# Leaf metabolite changes in the Arabidopsis thaliana med16 mutant 72 h after Pseudomonas syringae DC3000 infiltration

MED16 is a tail-module subunit of the Mediator transcriptional co-regulator; the med16 (sfr6-2) T-DNA mutant in the Col-0 background is more susceptible to Pseudomonas syringae. Leaves of 5-week-old mutant plants were infiltrated with P. syringae pv. tomato DC3000 or 10 mM MgCl2 buffer and harvested after 72 h for negative-mode LC-MS profiling.

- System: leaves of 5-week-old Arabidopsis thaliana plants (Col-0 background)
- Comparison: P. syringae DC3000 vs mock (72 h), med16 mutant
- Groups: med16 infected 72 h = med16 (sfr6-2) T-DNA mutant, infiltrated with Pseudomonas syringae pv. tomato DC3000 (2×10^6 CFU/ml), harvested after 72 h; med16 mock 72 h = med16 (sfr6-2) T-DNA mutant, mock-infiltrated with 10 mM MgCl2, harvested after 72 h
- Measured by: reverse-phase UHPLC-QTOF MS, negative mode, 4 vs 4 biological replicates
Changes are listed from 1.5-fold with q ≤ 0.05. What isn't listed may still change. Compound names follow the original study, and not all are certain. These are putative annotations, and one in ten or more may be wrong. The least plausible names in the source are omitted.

Of 33 compounds tested, 14 were higher and 3 lower in “med16 infected 72 h” than in “med16 mock 72 h”.

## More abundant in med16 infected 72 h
metabolite,fold change,q
Jasmonic acid,11×,2e-05
7-epi-12-Hydroxyjasmonic acid glucoside,5.6×,1e-05
2-Hydroxypalmitic acid,5.2×,0.002
Inosine,4.4×,9e-05
3-Hydroxyisovaleric acid,4.2×,3e-05
"(3,4,5,6-Tetrahydroxyoxan-2-yl)methyl 4-hydroxybenzoate",3.8×,7e-06
Glutaric acid,3.7×,1e-05
"2,4-Dihydroxybenzoic acid",3×,0.0009
Salicylic acid,2.5×,0.0001
Threonic acid,1.7×,0.004
Glucobrassicin,1.7×,0.002
Ketoleucine,1.7×,0.002
Succinic acid,1.7×,0.01
Pantothenic acid,1.6×,0.003

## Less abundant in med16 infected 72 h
compound,fold change,q
Glyceric acid,2.5×,3e-05
Aspartic acid,2.2×,0.0002
Citric acid,1.5×,0.002

Jasmonic acid rises most strongly, together with its 12-hydroxylated glucoside, while salicylic acid and the benzenoids 2,4-dihydroxybenzoic acid and a 4-hydroxybenzoate hexose ester also increase. Glyceric and aspartic acids fall. Because the leaves carry a heavy bacterial load at this stage, some shifts in common small acids may reflect the pathogen as well as the plant.